## Polar metabolites in Schizosaccharomyces pombe at 1.7 mM glucose versus 111 mM glucose

Fission yeast was grown in EMM2 minimal medium containing 0.03% (1.7 mM) glucose, near the narrow range where cells switch from division to quiescence. It was compared with standard 2% (111 mM) glucose. Metabolites were measured by hydrophilic-interaction LC-MS and identified against standards.

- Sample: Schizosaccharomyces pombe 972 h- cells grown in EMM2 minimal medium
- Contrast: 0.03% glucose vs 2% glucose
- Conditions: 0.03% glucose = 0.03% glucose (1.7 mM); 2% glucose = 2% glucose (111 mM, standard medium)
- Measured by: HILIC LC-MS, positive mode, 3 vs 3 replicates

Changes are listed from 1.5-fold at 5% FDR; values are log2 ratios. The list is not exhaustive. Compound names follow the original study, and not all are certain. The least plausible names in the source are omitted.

Of 23 compounds compared, 13 were higher and 6 lower in “0.03% glucose” than in “2% glucose”.

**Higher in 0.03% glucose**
Ergothioneine: +5.3, 3/3 agree; S-Adenosylmethionine: +3.4, 3/3 agree; Methylguanosine: +2.5, 3/3 agree; Hercynine: +2.3, 3/3 agree; Ferrichrome: +2.1, 3/3 agree; Methyladenosine: +2.0, 3/3 agree; Methylhistidine: +2.0, 3/3 agree; Dimethylhistidine: +1.9, 3/3 agree; Trimethyllysine: +1.6, 3/3 agree; Dimethylarginine: +1.6, 3/3 agree; Dimethyllysine: +1.3, 3/3 agree; CDP-choline: +1.1, 3/3 agree; Dimethylguanosine: +0.9, 3/3 agree.

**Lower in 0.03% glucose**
S-Adenosylhomocysteine: -3.1, 3/3 agree; Adenosine: -1.9, 3/3 agree; Biotin: -1.6, 3/3 agree; Glycerophosphocholine: -1.0, 3/3 agree; CDP-ethanolamine: -0.6, 3/3 agree; ATP: -0.6, 3/3 agree.

Ergothioneine rises strongly, together with its precursor hercynine. S-adenosylmethionine and a broad set of methylated amino acids and nucleosides also increase, while S-adenosylhomocysteine, adenosine and biotin decrease.